## Effect of Yulin Tong Bu herbal formula on fecal metabolites of PCOS-model mice, positive ion mode

Young female C57BL/6 mice were treated with antibiotics, then fed a high-fat diet and injected daily with DHEA to model polycystic ovary syndrome. Half also received Yulin Tong Bu, a traditional Chinese decoction of twelve herbs, by daily gavage for 20 days. Feces from both groups were analysed by untargeted liquid chromatography-mass spectrometry.

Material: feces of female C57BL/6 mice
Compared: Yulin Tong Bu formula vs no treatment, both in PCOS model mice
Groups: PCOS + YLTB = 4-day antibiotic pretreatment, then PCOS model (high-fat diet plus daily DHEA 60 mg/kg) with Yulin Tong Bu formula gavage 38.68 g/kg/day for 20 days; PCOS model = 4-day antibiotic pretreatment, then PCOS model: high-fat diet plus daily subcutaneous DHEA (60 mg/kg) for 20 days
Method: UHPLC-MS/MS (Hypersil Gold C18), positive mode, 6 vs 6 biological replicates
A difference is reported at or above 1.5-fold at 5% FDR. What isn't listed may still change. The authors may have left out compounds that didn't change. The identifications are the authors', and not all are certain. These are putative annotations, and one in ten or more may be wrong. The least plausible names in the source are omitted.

Of 17 compounds tested, 10 were higher and 4 lower in “PCOS + YLTB” than in “PCOS model”.

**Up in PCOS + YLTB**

| molecule | fold change |
| --- | --- |
| Glycitein | 79-fold |
| Wogonin | 74-fold |
| Diosmetin | 22-fold |
| Ferulic acid | 6.4-fold |
| Argininosuccinic acid | 5.4-fold |
| Deoxyuridine | 3.7-fold |
| Carnosine | 3.2-fold |
| Methylimidazoleacetic acid | 3-fold |
| Deoxycytidine | 2.8-fold |
| Fucose | 1.6-fold |

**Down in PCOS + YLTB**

| molecule | fold change |
| --- | --- |
| Adrenic acid | 20-fold |
| Deoxycorticosterone | 5.2-fold |
| CAR 16:0 | 3-fold |
| Asparagine | 2.2-fold |

Glycitein (79-fold), wogonin (73.5-fold) and diosmetin (21.9-fold) rise most with the formula. These plant flavonoids are likely carried into feces from the decoction itself. Adrenic acid, deoxycorticosterone and CAR 16:0 fall, shifting back toward levels seen in chow-fed mice.